## Polar metabolites in young cynomolgus macaque large intestine (negative ion mode)

Pieces of large intestine from several colon segments of young cynomolgus macaques (Macaca fascicularis), about 3–4 years old, were snap-frozen and extracted with cold methanol. Hydrophilic metabolites were profiled by untargeted liquid chromatography–mass spectrometry in negative ion mode, and values were averaged across segments for each animal. The tissue belongs to an ageing study that compares young, middle-aged and old animals and the proximal and distal colon.

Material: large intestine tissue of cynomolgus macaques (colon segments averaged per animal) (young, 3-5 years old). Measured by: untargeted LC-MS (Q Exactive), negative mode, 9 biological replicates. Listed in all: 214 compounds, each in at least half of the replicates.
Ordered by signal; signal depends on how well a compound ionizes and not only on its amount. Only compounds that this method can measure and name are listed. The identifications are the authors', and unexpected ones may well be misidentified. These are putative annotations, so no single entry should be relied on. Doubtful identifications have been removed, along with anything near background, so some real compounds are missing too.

- 3-Guanidinopropionic acid or Creatine
- Stearic acid
- FA 18:1
- Palmitic acid
- Methoxyacetic acid or Lactic acid
- Linoleic acid
- Phosphate
- Arachidonic acid
- Malic acid
- Palmitoleic acid or Gaidic acid
- Hexose
- PI 18:0_20:4
- FA 20:1
- Heptadecanoic acid
- Butyric acid
- Citric acid or Isocitric acid
- Myristic acid
- p-Cresol sulfate
- beta-Alanine or Alanine or Sarcosine
- Succinic acid or Methylmalonic acid
- FA 22:4
- FA 20:3
- Phosphoethanolamine or 1-Hydroxy-2-aminoethylphosphonic acid
- Lysine or 3,6-Diaminohexanoic acid or 3,5-Diaminohexanoic acid
- Aspartic acid or Iminodiacetic acid
- PG 16:0_18:1
- Sulfate
- FA 20:2
- Ursodeoxycholic acid or Chenodeoxycholic acid or Deoxycholic acid
- Uridine
- Nicotinamide
- LPE 16:0
- Pivalic acid or 2-Methylbutyric acid or Isovaleric acid
- PG 18:1_18:2
- Pentadecanoic acid
- Glycerol 3-phosphate
- FA 22:5
- 5-Aminopentanoic acid or N-Methyl-alpha-aminoisobutyric acid
- Cholesterol sulfate
- N-Acetylaspartic acid
- PI 18:1_20:4
- Lauric acid
- PS 18:0_20:4
- FA 22:1
- alpha-Linolenic acid
- FA 17:1
- Tryptophan
- Carnosine or His-Ala or Ala-His
- Docosahexaenoic acid
- PS 18:0_22:6
- Ethyl stearate or Phytanic acid or Arachidic acid
- Glycerol
- Hexose phosphate
- 2-Hydroxybutyric acid or 2-Hydroxyisobutyric acid or 3-Hydroxybutyric acid
- PG 18:1_20:4
- LPE 20:4
- PI 16:0_20:4
- Pyrophosphate
- PG 18:0_20:4 or PG 20:2_18:2
- Arabinono-1,4-lactone or 2-Hydroxyglutaric acid
- GMP or Cyclic pyranopterin monophosphate or dGMP
- LPE 18:2
- Threonic acid
- PI 16:0_18:2
- 1-Pyrroline-5-carboxylic acid or 1-Pyrroline-2-carboxylic acid
- PG 18:2_20:4
- Pyruvic acid
- PG 18:1_22:6
- 16-Hydroxyhexadecanoic acid
- Hydrocinnamic acid
- Nonadecanoic acid
- PG 18:1_22:5
- UDP-N-acetylgalactosamine or UDP-N-acetylglucosamine
- Gluconic acid
- EPA
- FA 24:4
- cis-Aconitic acid
- Phosphoserine
- PG 18:2_22:6
- Aminoadipic acid or N-Methylglutamic acid
- N-Acetylalanine or Hydroxyproline or 5-Aminolevulinic acid
- Pentose phosphate
- PG 18:1_22:4
- 5,6-EpETrE or 5-HETE
- Hippuric acid
- Lyxonic acid or Arabinonic acid or Xylonic acid
- Methylsuccinic acid or Ethylmalonic acid or Monoethyl malonic acid or Glutaric acid
- ADP or dGDP
- FA 24:1
- Capric acid
- Butoxyacetic acid or 6-Hydroxyhexanoic acid or 2-Hydroxyisocaproic acid
- UDP-glucose or UDP-galactose
- Fructose 1,6-bisphosphate
- FA 14:1
- LPI 20:4
- N-Acetylglucosamine 1-phosphate or N-Acetylglucosamine 6-phosphate or N-Acetylmannosamine 6-phosphate
- Heptanoic acid
- gamma-Glu-Glu or Glu-Glu
- N-Acetylmethionine
- Dihydroxyacetone phosphate or Glyceraldehyde 3-phosphate
- Mannosamine or Galactosamine
- 9,10-EpOME or 13-HODE
- CMP
- Sedoheptulose 7-phosphate
- Gln-Glu or Glu-Gln
- Lithocholic acid
- IMP
- Glucaric acid or Galactaric acid
- Homovanillic acid or Hydroxyphenyllactic acid or Methyl vanillate
- 4-Pyridoxic acid
- UDP-glucuronic acid
- LPE 22:6
- Quinolinic acid
- Pentitol
- Phenol sulfate or 4-Hydroxybenzenesulfonic acid
- PG 15:0_18:1 or PG 16:0_17:1
- PS 16:0_20:4
- N-Formylmethionine
- PG 16:0_16:1
- Erythrulose
- 3-Hydroxyisovaleric acid
- 2-Oxoglutaric acid
- Oxypurinol or Xanthine
- PI 17:0_20:4
- FA 13:0
- Ornithine
- Acetylglycine
- Iditol or Mannitol or Galactitol
- N-Acetylneuraminic acid
- Disaccharide
- Glycochenodeoxycholic acid or Glycoursodeoxycholic acid
- 2-Phosphoglyceric acid or 3-Phosphoglyceric acid
- Mevalonic acid
- Citraconic acid or Itaconic acid
- Ile-Ser or Leu-Ser
- 6-Phosphogluconic acid
- Deoxyhexose
- Taurochenodeoxycholic acid
- Ile-Thr or Thr-Leu or Leu-Thr or Thr-Ile
- Undecanoic acid
- Indoxyl sulfate
- Thymidine
- Glu-Ser or Ser-Glu or Asp-Thr or Thr-Asp
- Adenylosuccinic acid
- Hydroxyoctanoic acid
- Ile-Ala or Leu-Ala or Ala-Ile or Ala-Leu
- Leu-Val or Val-Leu or Ile-Val or Val-Ile
- Glucuronic acid or 2-Dehydro-L-gulonic acid or 3-Dehydro-L-gulonic acid
- Retinoic acid
- Kynurenic acid
- Glucosamine 6-phosphate
- Glu-Asp or Asp-Glu
- 5-Hydroxytryptophol
- N-Formylkynurenine
- 3-Hydroxydecanoic acid
- Diaminopimelic acid
- Glyceric acid
- Pipecolic acid
- Cortisone or Aldosterone
- 3,3-Dimethylglutaric acid or Pimelic acid
- Sebacic acid
- Maltotriose
- Allantoin
- Leu-Ile or Leu-Leu or Ile-Ile or Ile-Leu
- TXB2
- 2-(4-Hydroxyphenyl)propionic acid or 4-Methoxyphenylacetic acid or Phenyllactic acid
- Thr-Phe or Phe-Thr
- Tyr-Val or Val-Tyr
- Erythritol
- Ser-Phe
- Deoxyribose
- Prostaglandin E2
- N-Methylhistidine
- Deoxyuridine
- Dimethylbenzimidazole
- Sedoheptulose 1,7-bisphosphate
- GDP
- Dihydroxybenzoic acid
- Leu-Pro or Ile-Pro or Pro-Ile or Pro-Leu
- GDP-glucose or GDP-mannose
- Leu-Phe or Phe-Ile or Ile-Phe or Phe-Leu
- Gly-Phe
- 16(17)-EpDPE
- Ala-Phe or N-Acetyl-5-methoxykynuramine or Phe-Ala
- Tartaric acid
- Phe-Ser
- Xanthosine 5'-monophosphate
- Indole-3-propionic acid or 5-Methoxyindoleacetaldehyde
- Ile-Tyr or Leu-Tyr or Tyr-Ile or Tyr-Leu
- 3alpha,7alpha-Dihydroxycoprostanic acid
- Phe-Gly
- Hexadecanedioic acid
- 2-Hydroxyphenylacetic acid
- Tyr-Ser or Ser-Tyr
- N-Acetylphenylalanine or Phenylpropionylglycine
- Hydroxybenzoic acid
- Leu-Lys or Lys-Leu or Ile-Lys or Lys-Ile
- Met-Glu or Glu-Met
- Val-Val
- Val-Phe or Phe-Val
- Ile-Glu
- Glu-Phe or Phe-Glu
- Indolelactic acid or 5-Methoxyindoleacetic acid or Cinnamoylglycine
- Leu-Arg or Arg-Ile or Ile-Arg or Arg-Leu
- Cholic acid or Muricholic acid
- Val-His or His-Val
- N-Carbobenzyloxyalanine or N-Acetyltyrosine
- Lumichrome
- Val-Met or Met-Val
- Tetradecanedioic acid
- Dehydroepiandrosterone sulfate
- Leu-Met
- Glu-Trp
- Phe-Tyr or Tyr-Phe

Creatine (not distinguished from 3-guanidinopropionic acid) and free long-chain fatty acids such as stearic, oleic-type 18:1 and palmitic acid lead the list, with lactate, phosphate and TCA cycle acids close behind. Microbe-derived compounds, including butyrate, branched short-chain acids, p-cresol sulfate, indoxyl sulfate and secondary bile acids, also appear, so the tissue signal may partly reflect the colonic lumen. Ranks follow signal intensity, which depends on how readily each compound ionizes, not only on its amount.